**gamma-Glu-Ala**

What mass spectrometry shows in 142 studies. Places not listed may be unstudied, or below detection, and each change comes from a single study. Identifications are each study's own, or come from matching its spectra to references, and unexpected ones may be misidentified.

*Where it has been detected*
* blood plasma (Homo sapiens) | 17 studies
* blood serum (Homo sapiens) | 12 studies
* feces (Mus musculus) | 12 studies
* blood serum (Mus musculus) | 12 studies
* feces (Homo sapiens) | 9 studies
* cecal contents (Mus musculus) | 6 studies
* blood plasma (Mus musculus) | 6 studies
* liver (Mus musculus) | 6 studies
* feces (Rattus norvegicus) | 3 studies
* head (Drosophila melanogaster) | 2 studies
* blood serum (Gallus gallus) | 2 studies
* cecal contents (Gallus gallus) | 2 studies
* intestinal contents (Mus musculus) | 2 studies
* colon contents (Mus musculus) | 2 studies
* grain (Oryza sativa) | 2 studies
* blood serum (Rattus norvegicus) | 2 studies
* salivary gland (Aedes aegypti) | 1 study
* leaf (Amaranthus caudatus) | 1 study
* seed (Amaranthus caudatus) | 1 study
* leaf (Amaranthus cruentus) | 1 study
* seed (Amaranthus cruentus) | 1 study
* leaf (Amaranthus hypochondriacus) | 1 study
* seed (Amaranthus hypochondriacus) | 1 study
* polyp (Aurelia coerulea) | 1 study
* polyp (Aurelia coerulea with Bacillus paramycoides) | 1 study
* taproot (Beta vulgaris) | 1 study
* lung (Bos grunniens) | 1 study
* liver (Bos grunniens) | 1 study
* skeletal muscle (Capra hircus) | 1 study
* whole body (Drosophila melanogaster) | 1 study
* hepatopancreas (Eriocheir sinensis) | 1 study
* cultured cells (Escherichia coli) | 1 study
* HCCLM3 cells (Homo sapiens) | 1 study
* HAP1 cells (Homo sapiens) | 1 study
* bronchoalveolar lavage fluid (Homo sapiens) | 1 study
* urine (Homo sapiens) | 1 study
* monocytes (Homo sapiens) | 1 study
* H1975 cells (Homo sapiens) | 1 study
* Ramos cells (Homo sapiens) | 1 study
* skin (Homo sapiens) | 1 study
* patient-derived xenograft tumor (Homo sapiens with Mus musculus) | 1 study
* breast tumor (Homo sapiens) | 1 study
* blood plasma (Homo sapiens with Trypanosoma brucei) | 1 study
* THP-1 cells (Homo sapiens) | 1 study
* pancreas (Homo sapiens) | 1 study
* ISE6 cells (Ixodes scapularis) | 1 study
* ISE6 cells (Ixodes scapularis with Anaplasma phagocytophilum) | 1 study
* ISE6 cells (Ixodes scapularis with Borrelia burgdorferi) | 1 study
* ISE6 cells (Ixodes scapularis with Rickettsia buchneri) | 1 study
* cultured cells (Komagataella phaffii) | 1 study
* anterior insular cortex (Macaca fascicularis) | 1 study
* parietal cortex (Macaca fascicularis) | 1 study
* primary visual cortex (Macaca fascicularis) | 1 study
* seed (Medicago truncatula) | 1 study
* oral squamous cell carcinoma (Mus musculus) | 1 study
* MPC-5 cells (Mus musculus) | 1 study
* heart left ventricle (Mus musculus) | 1 study
* hepatocellular carcinoma (Mus musculus) | 1 study
* intestine (Mus musculus) | 1 study
* hippocampus (Mus musculus) | 1 study
* lung (Mus musculus) | 1 study
* heart (Mus musculus) | 1 study
* colonic contents (Mus musculus) | 1 study
* gut contents (Mus musculus) | 1 study
* embryonic stem cells (Mus musculus) | 1 study
* prostate (Mus musculus) | 1 study
* placenta (Mus musculus) | 1 study
* striatum (Mus musculus) | 1 study
* brain (Mus musculus) | 1 study
* flower (Piper sarmentosum) | 1 study
* fruit (Piper sarmentosum) | 1 study
* root (Piper sarmentosum) | 1 study
* stem (Piper sarmentosum) | 1 study
* blood plasma (Rattus norvegicus) | 1 study
* colon (Rattus norvegicus) | 1 study
* kidney (Rattus norvegicus) | 1 study
* intestinal contents (Rattus norvegicus) | 1 study
* cultured cells (Saccharomyces cerevisiae) | 1 study
* biceps femoris muscle (Sus scrofa) | 1 study
* longissimus dorsi muscle (Sus scrofa) | 1 study
* Sertoli cells (Sus scrofa) | 1 study
* jejunal contents (Sus scrofa) | 1 study
* leaf (Vitis vinifera) | 1 study
* supragingival dental plaque (microbial community with Homo sapiens) | 1 study

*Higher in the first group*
* serum of Sprague-Dawley rats; oxymatrine 160 mg/kg (8 weeks) vs untreated, both on high-fat diet: 1.7-fold (n=6)
* feces of human infants at risk of allergy; 6 months vs baseline (under 16 weeks), vaginally delivered non-allergic infants: 3.1-fold (n=39)
* heads of mixed-sex adult Drosophila melanogaster on the iso31 background; redeye mutant vs iso31 control: 1.7-fold (n=5)
* left ventricular myocardium of male C57BL/6J mice; myocardial ischemia-reperfusion (infarct border zone) vs sham: 2-fold (n=8)
* leaves of field-grown Vitis vinifera 'Malvasia Fina' vines; esca scorched vs chlorotic leaves: 1.6-fold (n=6)

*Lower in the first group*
* blood plasma of male Sprague-Dawley rats; high-fat high-fructose diet vs basal diet (10 weeks): 1.6-fold (n=6)
* blood serum of 87-week-old female C57BL/6J mice; calorie restriction (fasted overnight) vs ad libitum feeding (not fasted): 2-fold (n=8)
* blood serum of 87-week-old female C57BL/6J mice; calorie restriction in two meals (fasted overnight) vs ad libitum feeding (not fasted): 2-fold (n=8)
* blood serum of 87-week-old female C57BL/6J mice; 8 h time-restricted feeding (fasted overnight) vs ad libitum feeding (not fasted): 1.8-fold (n=7)
* stool of human infants vs stool of postpartum mothers; infants vs their mothers, 3 months postpartum: 6.2-fold (n=41)
* feces of human infants at risk of allergy; 12 months vs 6 months, vaginally delivered non-allergic infants: 2-fold (n=39)
* feces of male C57BL/6J mice; cefaclor exposure vs no antibiotic: 1.7-fold (n=10)
* feces of female C57BL/6J mice; antibiotic treatment vs untreated: 4.2-fold (n=8)
* dehusked grain of Hassawi red rice (Oryza sativa); multiplex Hd2/Hd4/Hd5/GS3/GN1a/Sd1 mutant vs wild type: 1.7-fold (n=3)
* liver of young male C57BL/6J mice; modified 30% cellulose fiber diet vs regular diet: 1.9-fold (n=5)
* pancreatic tissue from patients with pancreatic ductal adenocarcinoma; PDAC tumor vs non-tumor pancreatic tissue: 3.3-fold (n=33)
* skin biopsies from the lower leg of older human adults; acute wound edge day 1 vs unwounded skin: 1.6-fold (n=13)
* skin biopsies from the lower leg of older human adults; acute wound edge day 7 vs unwounded skin: 4.8-fold (n=13)
* skin biopsies from the lower leg of older human adults; acute wound edge day 7 vs day 1: 2.3-fold (n=13)